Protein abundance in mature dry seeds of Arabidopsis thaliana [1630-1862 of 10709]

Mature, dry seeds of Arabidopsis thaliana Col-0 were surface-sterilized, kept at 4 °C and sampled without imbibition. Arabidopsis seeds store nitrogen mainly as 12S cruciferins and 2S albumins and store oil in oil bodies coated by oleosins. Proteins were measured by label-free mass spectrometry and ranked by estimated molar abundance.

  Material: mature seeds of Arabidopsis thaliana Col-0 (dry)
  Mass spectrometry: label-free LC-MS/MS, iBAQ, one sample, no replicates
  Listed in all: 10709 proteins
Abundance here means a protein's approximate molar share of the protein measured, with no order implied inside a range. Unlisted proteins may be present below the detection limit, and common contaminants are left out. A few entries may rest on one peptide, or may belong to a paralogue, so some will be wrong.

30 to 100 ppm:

| Symbol | Description |
| --- | --- |
| AATP1 | ADP,ATP carrier protein 1, chloroplastic |
| ABCB28 | ABC transporter B family member 28 |
| ABCC14 | ABC transporter C family member 14 |
| ACBP1 | Acyl-CoA-binding domain-containing protein 1 |
| accD | Acetyl-coenzyme A carboxylase carboxyl transferase subunit beta, chloroplastic |
| ACP3 | Acyl carrier protein 3, chloroplastic |
| AGO1 | Protein argonaute 1 |
| AGT1 | Serine--glyoxylate aminotransferase |
| AGT3 | Alanine--glyoxylate aminotransferase 2 homolog 2, mitochondrial |
| AHG1 | Probable protein phosphatase 2C 75 |
| AKR4C9 | NADPH-dependent aldo-keto reductase, chloroplastic |
| AOC2 | Allene oxide cyclase 2, chloroplastic |
| APXT | L-ascorbate peroxidase T, chloroplastic |
| At1g04560 | AWPM-19-like family protein |
| At1g07310 | Calcium-dependent lipid-binding (CaLB domain) family protein |
| At1g07750 | AT1G07750 protein |
| At1g13930 | Nodulin-related protein 2 |
| At1g16640 | B3 domain-containing protein At1g16640 |
| At1g18270 | Ketose-bisphosphate aldolase class-II family protein |
| At1g19320 | Pathogenesis-related thaumatin superfamily protein |
| At1g21065 | Uncharacterized protein At1g21065 |
| At1g21080 | At1g21080/T22I11_9 |
| At1g21770 | Acyl-CoA N-acyltransferases (NAT) superfamily protein |
| At1g22410 | Phospho-2-dehydro-3-deoxyheptonate aldolase |
| At1g27530 | Ubiquitin-fold modifier-conjugating enzyme 1 |
| At1g35190 | Fe2OG dioxygenase domain-containing protein |
| At1g43190 | Polypyrimidine tract-binding protein homolog 3 |
| At1g48110 | Uncharacterized protein At1g48110 |
| At1g51250 | Uncharacterized protein |
| At1g56580 | (thale cress) hypothetical protein |
| At1g61900 | Uncharacterized GPI-anchored protein At1g61900 |
| At1g62210 | (thale cress) hypothetical protein |
| At1g64010 | Putative serpin/serine protease inhibitor |
| At1g65270 | ER membrane protein complex subunit 10 |
| At1g66070 | Eukaryotic translation initiation factor 3 subunit J |
| At1g66250 | Glucan endo-1,3-beta-glucosidase 2 |
| At1g67350 | At1g67350 |
| At1g72550 | Phenylalanine--tRNA ligase beta subunit, cytoplasmic |
| At1g75040 | Pathogenesis-related protein 5 |
| At1g76140 | Prolyl endopeptidase |
| At1g78040 | Pollen Ole e 1 allergen and extensin family protein |
| At2g04900 | Transmembrane protein 256 homolog |
| At2g05830 | Methylthioribose-1-phosphate isomerase |
| At2g18770 | Signal recognition particle receptor subunit beta |
| At2g29340 | Tropinone reductase homolog At2g29340 |
| At2g40290 | Eukaryotic translation initiation factor 2 subunit alpha homolog |
| At2g45060 | Alanine-tRNA ligase |
| At2g45180 | At2g45180 |
| At3g04780 | PITH domain-containing protein At3g04780 |
| At3g05190 | Branched-chain-amino-acid aminotransferase-like protein 1 |
| At3g08740 | Elongation factor P (EF-P) family protein |
| AT3G09980 |  |
| At3g11780 | MD-2-related lipid recognition domain-containing protein / ML domain-containing protein |
| At3g13860 | Chaperonin CPN60-like 2, mitochondrial |
| At3g19990 | Uncharacterized protein At3g19990 |
| At3g23600 | Dienelactone hydrolase domain-containing protein |
| At3g46220 | E3 UFM1-protein ligase 1 homolog |
| AT3G47800 |  |
| At3g48410 | Alpha/beta-Hydrolases superfamily protein |
| At3g51000 | soluble epoxide hydrolase |
| At3g51050 | FG-GAP repeat-containing protein |
| At3g52990 | Pyruvate kinase |
| At3g55410 | 2-oxoglutarate dehydrogenase, E1 subunit-like protein |
| At4g01410 | At4g01410 |
| At4g22360 | SWIB complex BAF60b domain-containing protein |
| At4g23560 | Endoglucanase 20 |
| At4g24350 | Phosphorylase superfamily protein |
| At4g27585 | Band 7 domain-containing protein |
| At4g33820 | Endo-1,4-beta-xylanase 5-like |
| At4g38370 | Phosphoglycerate mutase family protein |
| At4g39280 | Phenylalanine--tRNA ligase alpha subunit, cytoplasmic |
| At5g04830 | (thale cress) hypothetical protein |
| At5g08100 | Isoaspartyl peptidase/L-asparaginase 1 |
| At5g08460 | GDSL esterase/lipase At5g08460 |
| At5g10920 | Argininosuccinate lyase, chloroplastic |
| At5g11770 | NADH dehydrogenase [ubiquinone] iron-sulfur protein 7, mitochondrial |
| At5g17530 | phosphoglucomutase (alpha-D-glucose-1,6-bisphosphate-dependent) |
| At5g20940 | beta-glucosidase |
| At5g23400 | (thale cress) hypothetical protein |
| At5g36230 | ARM repeat superfamily protein |
| At5g37475 | Eukaryotic translation initiation factor 3 subunit J |
| At5g38830 | Cysteine--tRNA ligase 2, cytoplasmic |
| At5g40382 | Putative cytochrome c oxidase subunit 5C-4 |
| AT5G43770 |  |
| At5g44320 | Eukaryotic translation initiation factor 3 subunit D |
| At5g46070 | Uncharacterized protein At5g46070 |
| At5g53260 | Late embryogenesis abundant protein 49 |
| At5g59870 | Probable histone H2A.7 |
| At5g67490 | Succinate dehydrogenase assembly factor 4, mitochondrial |
| atpE | ATP synthase epsilon chain, chloroplastic |
| BCCP1 | Biotin carboxyl carrier protein of acetyl-CoA carboxylase 1, chloroplastic |
| BOB1 | Protein BOBBER 1 |
| BRO1 | Vacuolar-sorting protein BRO1 |
| CAD4 | Cinnamyl alcohol dehydrogenase 4 |
| CATHB2 | Cathepsin B-like protease 2 |
| CBF5 | H/ACA ribonucleoprotein complex subunit 4 |
| CBSDUF3 | DUF21 domain-containing protein At2g14520 |
| CCH | Copper transport protein CCH |
| CDC48D | Cell division control protein 48 homolog D |
| CLC2 | Clathrin light chain 2 |
| CML20 | Probable calcium-binding protein CML20 |
| CP29B | RNA-binding protein CP29B, chloroplastic |
| CPX1 | Coproporphyrinogen-III oxidase 1, chloroplastic |
| CRWN1 | Protein CROWDED NUCLEI 1 |
| CWINV4 | Beta-fructofuranosidase, insoluble isoenzyme CWINV4 |
| CYP704A2 |  |
| CYTB5-D | Cytochrome B5 isoform D |
| DAPB1 | 4-hydroxy-tetrahydrodipicolinate reductase 1, chloroplastic |
| DEK4 | DEK domain-containing chromatin-associated protein 4 |
| DIR20 | Dirigent protein 20 |
| DRG3 | Developmentally-regulated G-protein 3 |
| DRP2B | Dynamin-2B |
| DRT102 | DNA damage-repair/toleration protein DRT102 |
| DSK2A | Ubiquitin domain-containing protein DSK2a |
| ECH2 | Enoyl-CoA hydratase 2, peroxisomal |
| ECI2 | Enoyl-CoA delta isomerase 2, peroxisomal |
| ENH1 |  |
| ENODL13 | Early nodulin-like protein 13 |
| ENODL3 | Early nodulin-like protein 3 |
| ERDJ3B | DnaJ protein ERDJ3B |
| ERF1-1 | Eukaryotic peptide chain release factor subunit 1-1 |
| FAB2 | Stearoyl-[acyl-carrier-protein] 9-desaturase 7, chloroplastic |
| FBA1 | Fructose-bisphosphate aldolase 1, chloroplastic |
| FHIT | Bifunctional bis(5'-adenosyl)-triphosphatase/adenylylsulfatase FHIT |
| FKBP53 | Peptidyl-prolyl cis-trans isomerase FKBP53 |
| FOLD2 | Bifunctional protein FolD 2 |
| FTSH5 | ATP-dependent zinc metalloprotease FTSH 5, chloroplastic |
| FTSH8 | ATP-dependent zinc metalloprotease FTSH 8, chloroplastic |
| FTSHI2 | Probable inactive ATP-dependent zinc metalloprotease FTSHI 2, chloroplastic |
| FUM1 | Fumarate hydratase 1, mitochondrial |
| GH3.15 | Indole-3-acetic acid-amido synthetase GH3.15 |
| GPX1 | Phospholipid hydroperoxide glutathione peroxidase 1, chloroplastic |
| GRF1 | 14-3-3-like protein GF14 chi |
| GRF3 | 14-3-3-like protein GF14 psi |
| GRXS12 | Monothiol glutaredoxin-S12, chloroplastic |
| GRXS17 | Monothiol glutaredoxin-S17 |
| GSDA | Guanosine deaminase |
| GSTF3 | Glutathione S-transferase F3 |
| HCC1 | Protein SCO1 homolog 1, mitochondrial |
| HDA2 | Histone deacetylase 2 |
| HISN4 | Imidazole glycerol phosphate synthase hisHF, chloroplastic |
| HON5 |  |
| HSA32 | Protein HEAT-STRESS-ASSOCIATED 32 |
| HSP17.6A | 17.6 kDa class I heat shock protein 1 |
| HSP70-7 | Heat shock 70 kDa protein 7, chloroplastic |
| HSP90-6 | Heat shock protein 90-6, mitochondrial |
| IBR3 | Probable acyl-CoA dehydrogenase IBR3 |
| IMDH3 | 3-isopropylmalate dehydrogenase 3, chloroplastic |
| ISU1 | Iron-sulfur cluster assembly protein 1 |
| JAL16 | Jacalin-related lectin 16 |
| KAT5 | 3-ketoacyl-CoA thiolase 5, peroxisomal |
| LSM5 | Sm-like protein LSM5 |
| MDAR2 | Monodehydroascorbate reductase 2 |
| MES10 | Methylesterase 10 |
| MOCS2 | Molybdopterin synthase catalytic subunit |
| MORF1 | Multiple organellar RNA editing factor 1, mitochondrial |
| MPC1 | Mitochondrial pyruvate carrier 1 |
| MRF3 | MA3 DOMAIN-CONTAINING TRANSLATION REGULATORY FACTOR 3 |
| MSBP2 | Membrane steroid-binding protein 2 |
| MSRA1 | Peptide methionine sulfoxide reductase A1 |
| NAP1;1 | Nucleosome assembly protein 1;1 |
| NCER2 | Neutral ceramidase 2 |
| NOP56 |  |
| NPC3 | Non-specific phospholipase C3 |
| NPSN13 | Novel plant SNARE 13 |
| NRS/ER | Bifunctional dTDP-4-dehydrorhamnose 3,5-epimerase/dTDP-4-dehydrorhamnose reductase |
| NSF | Vesicle-fusing ATPase |
| NTF2 | Nuclear transport factor 2 |
| NTF2A | Nuclear transport factor 2A |
| OEP163 | Outer envelope pore protein 16-3, chloroplastic/mitochondrial |
| OEP7 | Outer envelope membrane protein 7 |
| OMA1 | Mitochondrial metalloendopeptidase OMA1 |
| OMT1 | Flavone 3'-O-methyltransferase 1 |
| PAB | Protein IN CHLOROPLAST ATPASE BIOGENESIS, chloroplastic |
| PAP26 | Bifunctional purple acid phosphatase 26 |
| PDIL1-3 | Protein disulfide isomerase-like 1-3 |
| petB | Cytochrome b6 |
| PEX14 | Peroxisomal membrane protein PEX14 |
| PEX19-1 | Peroxisome biogenesis protein 19-1 |
| PFD4 | Prefoldin subunit 4 |
| PFK3 | ATP-dependent 6-phosphofructokinase 3 |
| PGD1 | 6-phosphogluconate dehydrogenase, decarboxylating 1, chloroplastic |
| PHOS32 | Universal stress protein PHOS32 |
| PIN1 | Peptidyl-prolyl cis-trans isomerase Pin1 |
| PK | Pyridoxal kinase |
| PKP2 | Plastidial pyruvate kinase 2 |
| PME6 | Probable pectinesterase/pectinesterase inhibitor 6 |
| PPD6 | PsbP domain-containing protein 6, chloroplastic |
| PSAH1 | Photosystem I reaction center subunit VI-1, chloroplastic |
| PURA1 | Transcription factor Pur-alpha 1 |
| PUX8 | Plant UBX domain-containing protein 8 |
| PVA12 | Vesicle-associated protein 1-2 |
| RABA1C | Ras-related protein RABA1c |
| RABD1 | Ras-related protein RABD1 |
| RABF1 | Ras-related protein RABF1 |
| RAE1 | Protein RAE1 |
| RD19A | Cysteine protease RD19A |
| RFNR1 | Ferredoxin--NADP reductase, root isozyme 1, chloroplastic |
| RGGB | RGG repeats nuclear RNA binding protein B |
| RGLG2 | E3 ubiquitin-protein ligase RGLG2 |
| RHM2 | Trifunctional UDP-glucose 4,6-dehydratase/UDP-4-keto-6-deoxy-D-glucose 3,5-epimerase/UDP-4-keto-L-rhamnose-reductase RHM2 |
| RIN1 | RuvB-like protein 1 |
| RPL7AA | Large ribosomal subunit protein eL8z |
| RPP5 | Disease resistance protein RPP5 |
| rps3 | Small ribosomal subunit protein uS3c |
| rps4 | Small ribosomal subunit protein uS4c |
| RTNLB13 | Reticulon-like protein B13 |
| SAG12 | Senescence-specific cysteine protease SAG12 |
| SAL1 | 3'(2'),5'-bisphosphate nucleotidase 1 |
| SBT2.1 | Subtilisin-like protease SBT2.1 |
| SCPL42 | Serine carboxypeptidase-like 42 |
| SEC23F | Protein transport protein SEC23 F |
| SEC24A | Protein transport protein SEC24 A |
| SEC31B | Protein transport protein SEC31 homolog B |
| SGT1B | Protein SGT1 homolog B |
| SHM2 | Serine hydroxymethyltransferase 2, mitochondrial |
| SPR1 | Protein SPIRAL1 |
| SPS1 | Sucrose-phosphate synthase 1 |
| SRK2G | Serine/threonine-protein kinase SRK2G |
| SRP-54C | Signal recognition particle subunit SRP54 3 |
| SSU3 | 3-isopropylmalate dehydratase small subunit 3 |
| SYP71 | Syntaxin-71 |
| TIC40 | Protein TIC 40, chloroplastic |
| TMN9 | Transmembrane 9 superfamily member 9 |
| TWN2 | Valine--tRNA ligase, mitochondrial 1 |
| UPP | Uracil phosphoribosyltransferase, chloroplastic |
| UREG | Urease accessory protein G |
| VAMP712 | Vesicle-associated membrane protein 712 |
| VAMP721 | Vesicle-associated membrane protein 721 |
| VHA-a3 | V-type proton ATPase subunit a3 |
| VTC4 | Inositol-phosphate phosphatase |
| WHY3 | Single-stranded DNA-binding protein WHY3, chloroplastic |
| WPP2 | WPP domain-containing protein 2 |